Metabolites in bark of Chinese elm (Ulmus parvifolia) at seed ripening

Bark was cut 1.5 m above the ground from Chinese elm trees in a germplasm collection when the seeds were ripening. The pieces were pooled and divided into portions, then extracted in aqueous methanol and profiled by untargeted reversed-phase liquid chromatography with high-resolution mass spectrometry in negative ion mode. Chinese elm bark is used in traditional Chinese medicine for inflammation, diarrhoea and fever. Compound names come from matching spectra to a database, so they are tentative.

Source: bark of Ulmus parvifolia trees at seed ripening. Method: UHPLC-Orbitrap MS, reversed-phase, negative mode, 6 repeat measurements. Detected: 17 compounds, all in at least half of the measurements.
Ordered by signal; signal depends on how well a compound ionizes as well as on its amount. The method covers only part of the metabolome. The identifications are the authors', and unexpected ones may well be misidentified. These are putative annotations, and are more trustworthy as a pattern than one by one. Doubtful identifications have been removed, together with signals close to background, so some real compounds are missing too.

* UDP-glucose
* Sedoheptulose 7-phosphate
* Chlorogenic acid
* Ascorbic acid
* Lysine
* Rutin
* Procyanidin B2
* Caffeic acid
* Uridine
* Coniferin
* Guanosine
* Adenosine
* Vanillic acid
* Jasmonoylisoleucine
* 1-O-Feruloylglucose
* Histidine
* 1-O-p-Coumaroyl-beta-D-glucose

The nucleotide sugar UDP-glucose and the pentose-phosphate intermediate sedoheptulose 7-phosphate give the strongest signals. Phenylpropanoids and flavonoids such as chlorogenic acid, rutin, procyanidin B2, caffeic acid and the lignin precursor coniferin are also detected. Because the replicates are portions of a single pooled sample, they reflect measurement spread and not variation between trees.